== TG 16:0_40:7 ==

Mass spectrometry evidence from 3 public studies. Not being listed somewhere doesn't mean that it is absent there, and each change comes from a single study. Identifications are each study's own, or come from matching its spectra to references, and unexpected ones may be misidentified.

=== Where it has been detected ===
- blood serum (Homo sapiens)  1 study
- blood plasma (Homo sapiens)  1 study
- EO771 cells (Mus musculus)  1 study